== TG 62:11 ==

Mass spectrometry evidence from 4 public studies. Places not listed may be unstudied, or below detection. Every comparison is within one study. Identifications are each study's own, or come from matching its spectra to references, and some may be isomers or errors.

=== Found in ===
esophageal squamous cell carcinoma cells (Homo sapiens) — 1 study
monocyte-derived macrophages (Homo sapiens with Mycobacterium tuberculosis) — 1 study
ovary (Mytilus edulis) — 1 study
testis (Mytilus edulis) — 1 study
ocean water column (microbial community) — 1 study